alpha-Tocotrienol

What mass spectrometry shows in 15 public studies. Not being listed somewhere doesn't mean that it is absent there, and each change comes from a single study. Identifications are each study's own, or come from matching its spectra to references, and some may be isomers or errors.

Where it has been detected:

- feces (Homo sapiens)	4 studies
- cecal contents (Mus musculus)	2 studies
- grain (Oryza sativa)	2 studies
- feces (Felis catus)	1 study
- colostrum (Homo sapiens)	1 study
- breast milk (Homo sapiens)	1 study
- feces (Mus musculus)	1 study
- fruit (Panax ginseng)	1 study
- cecal content (Rattus norvegicus)	1 study
- blood serum (Rattus norvegicus)	1 study
- leaf (Vitis vinifera)	1 study

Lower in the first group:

- antibiotic treatment vs untreated — feces of female C57BL/6J mice — 2.5x (n=8)
- hd4 mutant vs wild type — dehusked grain of Hassawi red rice (Oryza sativa) — 1.5x (n=3)
- multiplex Hd2/Hd4/Hd5/GS3/GN1a/Sd1 mutant vs wild type — dehusked grain of Hassawi red rice (Oryza sativa) — 2x (n=3)
- esca scorched vs chlorotic leaves — leaves of field-grown Vitis vinifera 'Malvasia Fina' vines — 2.2x (n=6)